**CL 72:7**

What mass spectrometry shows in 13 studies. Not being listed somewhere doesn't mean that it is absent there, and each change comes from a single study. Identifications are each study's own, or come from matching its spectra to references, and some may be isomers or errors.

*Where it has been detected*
- skeletal muscle (Homo sapiens)	1 study
- heart left ventricle (Homo sapiens)	1 study
- colorectal tumor (Homo sapiens)	1 study
- skin fibroblasts (Homo sapiens)	1 study
- esophageal squamous cell carcinoma cells (Homo sapiens)	1 study
- gastrocnemius muscle (Mus musculus)	1 study
- C2C12 cells (Mus musculus)	1 study
- heart (Mus musculus)	1 study
- inner ear (Mus musculus)	1 study
- brown adipose tissue (Mus musculus)	1 study
- bone marrow-derived megakaryocytes (Mus musculus)	1 study
- megakaryocytes (Mus musculus)	1 study
- RAW264.7 cells (Mus musculus)	1 study
- cerebral cortex (Mus musculus)	1 study

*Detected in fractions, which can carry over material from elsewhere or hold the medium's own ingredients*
- brain, crude synaptosomal fraction (Rattus norvegicus)	1 study
- brain, synaptosomes (Rattus norvegicus)	1 study
- brain, synaptic junctions (Rattus norvegicus)	1 study

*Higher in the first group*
- megakaryocytes differentiated in culture with thrombopoietin from bone marrow cells of C57BL/6J mice | day 3 vs day 1 of megakaryocyte differentiation | 4.5-fold (n=3)
- megakaryocytes differentiated in culture with thrombopoietin from bone marrow cells of C57BL/6J mice | day 7 vs day 1 of megakaryocyte differentiation | 2.2-fold (n=3)
- megakaryocytes from bone marrow of C57BL/6J mice | FSG67 vs DMSO vehicle, both 7 days with thrombopoietin | 1.8-fold (n=3)
- megakaryocytes from bone marrow of C57BL/6J mice | Triacsin C vs DMSO vehicle, both 7 days with thrombopoietin | 2.9-fold (n=3)
- megakaryocytes from bone marrow of C57BL/6J mice | day 7 thrombopoietin culture vs freshly isolated day 0 | 2.3-fold (n=3)

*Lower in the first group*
- heart of mice | Taz knockout vs wild type, both on control chow | 2.8-fold (n=6)
- heart of mice | nicotinamide riboside chow (8 weeks) vs control chow, Taz knockout | 2.6-fold (n=6)